**Caecal bile acids in male C57BL/6J mice after 6 days of high-fat diet versus chow**

Young male C57BL/6J mice were kept on a high-fat diet or standard chow for six days, and caecal content was measured with a targeted bile acid LC-MS/MS panel. In mice, hyodeoxycholic and omega-muricholic acid are secondary bile acids formed by gut bacteria from muricholic acids.

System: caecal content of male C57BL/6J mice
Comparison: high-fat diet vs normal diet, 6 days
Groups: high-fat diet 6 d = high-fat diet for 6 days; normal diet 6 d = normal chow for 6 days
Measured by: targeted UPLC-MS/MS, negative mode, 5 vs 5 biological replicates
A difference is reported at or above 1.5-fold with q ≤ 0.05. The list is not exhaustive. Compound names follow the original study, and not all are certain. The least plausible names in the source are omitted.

Of 23 compounds tested, 7 were higher and none lower in “high-fat diet 6 d” than in “normal diet 6 d”.

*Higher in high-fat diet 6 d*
{"Name": "Hyodeoxycholic acid", "Factor": "5.7×", "Same direction in": "5/5"}
{"Name": "Tauro-omega-muricholic acid", "Factor": "4.9×", "Same direction in": "5/5"}
{"Name": "alpha-Muricholic acid", "Factor": "3.6×", "Same direction in": "5/5"}
{"Name": "Lithocholic acid", "Factor": "3.4×", "Same direction in": "5/5"}
{"Name": "Ursodeoxycholic acid", "Factor": "3.3×", "Same direction in": "5/5"}
{"Name": "Chenodeoxycholic acid", "Factor": "3×", "Same direction in": "5/5"}
{"Name": "omega-Muricholic acid", "Factor": "2.8×", "Same direction in": "5/5"}

Most of the higher bile acids are unconjugated, including bacterial products such as hyodeoxycholic, omega-muricholic and lithocholic acid alongside alpha-muricholic, ursodeoxycholic and chenodeoxycholic acid. No decrease reached significance. The mice were growing during the study, so this comparison reflects age-matched groups.